# Named metabolites in plasma of Holstein Friesian calves after bovine parainfluenza virus 3 challenge

Blood plasma was collected from young male Holstein Friesian calves, some given an intranasal vaccine against bovine parainfluenza virus 3 and respiratory syncytial virus and others not, at several times up to 20 days after intranasal challenge with parainfluenza virus 3. Plasma was deproteinized, and the aqueous phase left after a lipid extraction was analysed by reversed-phase liquid chromatography with positive-mode mass spectrometry. Bovine parainfluenza virus 3 is one of the agents behind bovine respiratory disease complex.

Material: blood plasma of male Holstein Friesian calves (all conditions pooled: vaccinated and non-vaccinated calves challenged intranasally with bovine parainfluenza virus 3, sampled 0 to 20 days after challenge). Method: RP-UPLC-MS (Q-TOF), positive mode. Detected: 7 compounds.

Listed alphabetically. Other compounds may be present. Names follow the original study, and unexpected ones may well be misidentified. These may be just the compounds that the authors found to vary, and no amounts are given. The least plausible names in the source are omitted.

Bilirubin
Enterolactone
Hexahydrohippuric acid
Indole-3-propionic acid
LPC 16:0
LPC 17:0
LPC 18:2

Several of these compounds come from gut microbes acting on the diet: enterolactone is made from plant lignans, indole-3-propionic acid from tryptophan, and hexahydrohippuric acid is a reduced relative of hippuric acid, which is abundant in ruminants. The three lysophosphatidylcholines and bilirubin are ordinary plasma constituents. The list gives names only, with no amounts.